Title: Metabolites in skeletal muscle of 5-month-old male floxed control mice (rows 1–267 of 535)

Skeletal muscle was collected from 5-month-old male C57BL/6 mice carrying a floxed allele without Cre. These mice were controls in a study of muscle-selective loss or gain of estrogen receptor alpha, the product of Esr1. The samples were snap-frozen and surveyed by untargeted liquid chromatography–tandem mass spectrometry.

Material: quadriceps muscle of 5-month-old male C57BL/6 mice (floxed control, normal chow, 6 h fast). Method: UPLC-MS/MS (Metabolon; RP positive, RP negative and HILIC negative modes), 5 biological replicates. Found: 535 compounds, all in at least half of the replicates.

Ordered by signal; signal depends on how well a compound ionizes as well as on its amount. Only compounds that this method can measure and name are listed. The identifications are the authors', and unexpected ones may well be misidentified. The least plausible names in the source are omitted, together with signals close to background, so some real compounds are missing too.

1. Creatine
2. Anserine
3. Carnosine
4. Palmitic acid
5. CAR 2:0
6. Oleic acid or Vaccenic acid
7. Linoleic acid
8. Taurine
9. Glutamine
10. Nicotinamide
11. Lactic acid
12. Alanine
13. Stearic acid
14. Carnitine
15. Proline
16. Creatinine
17. Glutamic acid
18. CAR 16:0
19. CAR 18:1
20. PC 16:0_20:4
21. Choline
22. PC 16:0_18:1
23. Palmitoleic acid
24. PC 16:0_18:2
25. Phenylalanine
26. 5-Aminovaleric acid betaine
27. Arginine
28. trans-4-Hydroxyproline
29. LPC 16:0
30. Isoleucine
31. Leucine
32. CAR 18:2 (tentative)
33. IMP
34. Glycine
35. Citrulline
36. Phosphate
37. Malic acid
38. Lysine
39. Valine
40. Betaine
41. SM 18:1;O2/24:1 or SM 18:2;O2/24:0 (tentative)
42. PC 16:0_16:1 (tentative)
43. PC 18:0_20:4
44. Methionine
45. Arachidonic acid
46. CAR 16:1 (tentative)
47. Cer 18:1;O2/18:0 (tentative)
48. CAR 18:0
49. PC 18:0_18:2 (tentative)
50. Urea
51. DG 18:1_18:2
52. Docosahexaenoic acid
53. Threonine
54. Tyrosine
55. PI 18:0_20:4
56. PC 16:0_16:0
57. Myristic acid
58. PC 18:0_18:1
59. Serine
60. CAR 14:0
61. Aspartic acid
62. PC 18:2_20:4 (tentative)
63. SM 18:1;O2/18:0
64. CAR 20:1 (tentative)
65. Glycerophosphocholine
66. CAR 20:2 (tentative)
67. DG 16:0_18:2 (tentative)
68. Inosine
69. FA 18:3
70. LPC 18:0
71. Asparagine
72. PE 18:0_20:4
73. Deoxycarnitine
74. PC 18:2_18:2
75. Pentadecanoic acid
76. Glucose
77. Phosphocholine
78. 1-Methylhistamine
79. FA 22:5
80. 3-Hydroxybutyrylcarnitine
81. Cholesterol
82. DG 18:1_18:1 (tentative)
83. CAR 14:1 (tentative)
84. N6,N6,N6-Trimethyllysine
85. PC 18:1_18:2 (tentative)
86. Tryptophan
87. PE 18:0_18:2 (tentative)
88. Threonic acid
89. SM 18:1;O2/22:0 (tentative)
90. LPC 18:2
91. MG 16:0
92. CAR 4:0
93. DG 16:0_18:1 (tentative)
94. LPC 18:1
95. Histamine
96. Citric acid
97. PC 16:0_18:0
98. DG 34:3 (tentative)
99. SM 34:1;O2
100. DG 16:0_22:6 (tentative)
101. LPE 16:0
102. LPC 16:1 (tentative)
103. LPE 18:0
104. MG 18:1
105. FA 20:3
106. Pipecolic acid
107. Hypoxanthine
108. Cer 18:1;O2/16:0
109. 2-Phosphoglyceric acid
110. PE P-18:1/18:1 (tentative)
111. DG 18:1_20:4 (tentative)
112. Methionine sulfoxide
113. PG 16:0_18:1
114. Galactonic acid
115. SM 37:1;O2 (tentative)
116. SM 18:1;O2/24:0
117. N5-Acetylornithine
118. SM 38:1;O2 (tentative)
119. FA 20:1
120. DG 16:1_18:1 (tentative)
121. PS 18:0_18:1
122. N6-Carboxymethyllysine
123. CAR 20:4
124. PE 18:1_20:4 (tentative)
125. DG 18:2_22:6 (tentative)
126. Histidine
127. Pantothenic acid
128. EPA
129. SM 42:3;O2 (tentative)
130. Uridine
131. FA 17:1
132. FA 22:4
133. PE 16:0_20:4 (tentative)
134. N-Acetylaspartic acid
135. MG 18:2
136. DG 18:2_18:3 (tentative)
137. DG 18:0_20:4 (tentative)
138. Glutathione disulfide
139. Cer 18:2;O2/18:0 (tentative)
140. 3-Phosphoglyceric acid
141. CAR 8:0
142. Fumaric acid
143. CAR 18:3 (tentative)
144. Glyceric acid
145. CAR 12:0
146. DG 18:2_18:2 (tentative)
147. Xanthine
148. PE P-16:0/18:1 (tentative)
149. CAR 20:3 (tentative)
150. PC P-16:0/16:0 (tentative)
151. UMP
152. CAR 22:5 (tentative)
153. Heptadecanoic acid
154. DG 18:0_22:6 (tentative)
155. Trigonelline
156. GABA
157. Cytidine
158. PE P-18:0/18:1
159. DG 16:0_20:4 (tentative)
160. PE 16:0_18:1
161. Ribose 1-phosphate
162. myo-Inositol
163. PE 16:0_18:2
164. SM 36:0;O2 (tentative)
165. GMP
166. Hypotaurine
167. LPE 18:1
168. PI 18:1_20:4 (tentative)
169. FA 20:2
170. 3-Methylhistidine
171. PC 18:2_18:3 (tentative)
172. PI 18:0_18:2
173. CAR 20:0 (tentative)
174. DG 16:1_16:1 (tentative)
175. Arachidic acid
176. CAR 22:6 (tentative)
177. CAR 17:0 (tentative)
178. CAR 3:0
179. Ornithine
180. 13-HODE or 9-HODE
181. Phosphoenolpyruvic acid
182. Stachydrine
183. DG 14:0_18:1 or DG 16:0_16:1 (tentative)
184. 5-Aminopentanoic acid
185. SM 18:0;O2/16:0 (tentative)
186. PC P-16:0/18:1 (tentative)
187. N-Acetylneuraminic acid
188. 1-Methylhistidine
189. PS 18:0_18:2
190. Allantoin
191. Dimethylglycine
192. Erythronic acid (tentative)
193. CAR 6:0
194. SM 35:1;O2
195. SM 18:1;O2/23:0 (tentative)
196. FA 14:1
197. Adenine
198. DG 18:2_20:4 (tentative)
199. Trimethylamine N-oxide
200. DG 16:1_18:2 (tentative)
201. PE P-16:0/20:4 (tentative)
202. 15-Methylpalmitic acid
203. PE 18:1_18:2 (tentative)
204. Ergothioneine
205. Isocitric acid
206. N-Acetylaspartylglutamic acid
207. PE P-18:0/20:4 (tentative)
208. N-Palmitoyltaurine
209. CAR 15:0 (tentative)
210. LPE P-16:0 (tentative)
211. SM 18:1;O2/22:1 or SM 18:2;O2/22:0 or SM 16:1;O2/24:1 (tentative)
212. ADMA or SDMA
213. PE 18:0_18:1
214. Galactitol
215. LPS 18:0 (tentative)
216. LPE 18:2 (tentative)
217. PS 18:0_20:4
218. DG 16:0_16:0 (tentative)
219. Maltotriose
220. N1-Methyl-4-pyridone-3-carboxamide
221. PC 16:1_18:3 (tentative)
222. Mannitol or Sorbitol
223. N-Acetylserine
224. LPI 18:0
225. 1,5-Anhydroglucitol
226. DG 18:0_18:2 (tentative)
227. 4-(Methylamino)butanoic acid
228. Maltose
229. LPC P-16:0 (tentative)
230. Gulonic acid (tentative)
231. PI 16:0_20:4 (tentative)
232. MG 16:1 (tentative)
233. Cer 42:3;O2 (tentative)
234. Dehydroascorbic acid
235. CMP
236. CAR 22:1 (tentative)
237. CAR 22:4 (tentative)
238. Pyroglutamic acid
239. Glycerophosphoglycerol
240. DG 16:0_18:3 (tentative)
241. N-Acetyltaurine
242. Sulfate (tentative)
243. DG 16:0_20:3 (tentative)
244. Guanidoacetic acid
245. 2-Hydroxypalmitic acid
246. CAR 5:0
247. Ribulose 5-phosphate or Xylulose 5-phosphate
248. Sphingosine
249. DG 18:1_18:3 (tentative)
250. PC P-16:0/18:2 (tentative)
251. PC 16:0_18:3 (tentative)
252. DG 14:0_18:2 (tentative)
253. Acetylglycine
254. Ribose 5-phosphate
255. HexCer 18:1;O2/18:0
256. 3-Hydroxyhexadecanoic acid
257. Glutathione
258. CAR 10:0
259. FA 19:1
260. Succinylcarnitine
261. ADP
262. SM 18:1;O2/18:1 or SM 18:2;O2/18:0
263. SM 18:2;O2/16:0 or SM 18:1;O2/16:1 (tentative)
264. Glycerol
265. PE 18:2_20:4 (tentative)
266. 5'-Methylthioadenosine
267. Sedoheptulose 7-phosphate

As expected for skeletal muscle, creatine tops the list, with anserine and carnosine next. Acetylcarnitine, free carnitine and several long-chain acylcarnitines rank high, alongside taurine, glutamine and lactate.